Metformin versus untreated human HepG2 liver cancer cells in 5 mM glucose medium, 6 h

HepG2 hepatocellular carcinoma cells in 5 mM glucose DMEM were treated with 2.5 mM metformin, a non-cytotoxic but growth-slowing dose, and compared with untreated cells after 6 h. Metformin inhibits mitochondrial complex I and activates AMPK. Metabolites were measured by GC-MS.

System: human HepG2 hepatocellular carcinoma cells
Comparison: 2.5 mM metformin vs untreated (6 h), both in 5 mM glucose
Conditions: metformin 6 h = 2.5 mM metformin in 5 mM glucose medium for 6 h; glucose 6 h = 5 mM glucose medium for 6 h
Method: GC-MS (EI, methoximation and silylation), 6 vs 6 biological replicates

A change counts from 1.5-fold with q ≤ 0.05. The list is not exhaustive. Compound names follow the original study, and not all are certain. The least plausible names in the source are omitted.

Of 30 compounds tested, 1 was higher and 1 lower in “metformin 6 h” than in “glucose 6 h”.

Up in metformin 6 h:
Hypoxanthine — 4.6-fold, 6/6 agree

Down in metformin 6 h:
Citric acid — 9.3-fold, 6/6 agree

By 6 h, citric acid has dropped and hypoxanthine, a purine base, has risen in metformin-treated cells.